## Streptococcus pyogenes PS003 (M77): polar metabolites in cells exposed to human serum or RPMI 1640

PS003 is an M77 vaginal isolate of Streptococcus pyogenes. Cells grown overnight in rich broth were resuspended for 2 h in pooled human serum, which mimics blood, or in RPMI 1640 medium. They were then chilled in cold PBS, washed and extracted for HILIC LC–MS of polar metabolites in negative ion mode.

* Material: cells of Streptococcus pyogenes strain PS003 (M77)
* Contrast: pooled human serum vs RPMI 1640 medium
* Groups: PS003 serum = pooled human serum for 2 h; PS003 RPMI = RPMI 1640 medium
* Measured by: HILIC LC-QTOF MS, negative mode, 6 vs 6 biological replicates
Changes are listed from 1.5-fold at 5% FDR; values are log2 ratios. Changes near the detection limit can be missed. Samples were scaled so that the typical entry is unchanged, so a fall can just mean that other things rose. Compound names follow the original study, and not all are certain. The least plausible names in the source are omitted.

Of 56 compounds compared, 8 were higher and 15 lower in “PS003 serum” than in “PS003 RPMI”.

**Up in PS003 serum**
Compound,Log2 fold change,Same direction in
Tryptophan,+2.8,6/6
Histidine,+2.1,6/6
Alanine,+1.3,6/6
AMP,+1.2,6/6
UMP,+1.2,6/6
CMP,+0.8,6/6
Ala-Gly,+0.8,6/6
GMP,+0.7,6/6

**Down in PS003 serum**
Metabolite,Log2 fold change,Same direction in
3-Phosphoglyceric acid,-8.9,6/6
Phosphoenolpyruvic acid,-6.0,6/6
Glyceric acid,-4.6,6/6
Pantothenic acid,-3.9,6/6
UDP-N-acetylglucosamine,-3.7,6/6
Pyroglutamic acid,-3.5,6/6
Orotic acid,-2.5,6/6
Methionine,-2.2,6/6
Glycine,-2.1,6/6
Threonine,-1.9,6/6
Coenzyme A,-1.7,6/6
UDP,-1.6,6/6
Guanine,-1.5,6/6
Guanosine,-1.1,6/6
Adenine,-0.7,6/6

The glycolytic intermediates 3-phosphoglycerate and phosphoenolpyruvate show the largest falls in serum, followed by glyceric acid, pantothenate and UDP-N-acetylglucosamine. The nucleoside monophosphates AMP, UMP, CMP and GMP rise modestly, along with tryptophan and histidine. Amino acid changes may partly mirror the different composition of the two media.